PA 16:0_22:6

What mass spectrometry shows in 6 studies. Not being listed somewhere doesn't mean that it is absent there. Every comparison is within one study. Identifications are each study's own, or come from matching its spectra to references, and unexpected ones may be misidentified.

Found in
* striatum (Mus musculus); 1 study
* medial prefrontal cortex (Mus musculus); 1 study
* liver (Mus musculus); 1 study
* kidney (Mus musculus); 1 study
* cerebral cortex (Mus musculus); 1 study
* liver (Rattus norvegicus); 1 study